Shoot metabolites of Lotus japonicus after gradual acclimation to 50 mM NaCl

Lotus japonicus Gifu plants growing in soil were watered with nutrient solution containing 50 mM NaCl from day 8 after imbibition until harvest at day 28. They were compared with plants given no salt. Polar metabolites from whole shoots were measured by gas chromatography–mass spectrometry after derivatization.

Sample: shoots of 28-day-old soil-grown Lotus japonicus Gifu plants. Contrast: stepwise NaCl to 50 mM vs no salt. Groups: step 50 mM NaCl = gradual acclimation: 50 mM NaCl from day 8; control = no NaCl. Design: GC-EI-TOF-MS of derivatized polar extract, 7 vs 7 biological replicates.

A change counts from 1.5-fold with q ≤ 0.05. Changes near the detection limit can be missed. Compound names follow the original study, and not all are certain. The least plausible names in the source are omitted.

Of 60 compounds tested, 5 were higher and 7 lower in “step 50 mM NaCl” than in “control”.

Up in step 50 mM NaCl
Proline: 5.8×, q=3e-07
Pipecolic acid: 4.7×, q=2e-08
Serine: 3.1×, q=0.005
4-O-Methyl-myo-inositol: 3×, q=2e-08
Threonine: 1.7×, q=0.05

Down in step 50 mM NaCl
Malic acid: 3.3×, q=1e-08
Phosphate: 2.2×, q=0.0008
Malonic acid: 2×, q=0.002
Succinic acid: 1.7×, q=2e-06
Fructose: 1.7×, q=0.006
Citric acid: 1.6×, q=0.0004
Fumaric acid: 1.6×, q=1e-05

Proline, pipecolic acid, serine and 4-O-methyl-myo-inositol, a methylated inositol that legumes accumulate as a compatible solute, rise with salt. Several TCA-cycle acids (malic, succinic, citric, fumaric) and phosphate fall. These data come from one of several repeated experiments, and the study reports that many salt responses were not reproducible between experiments.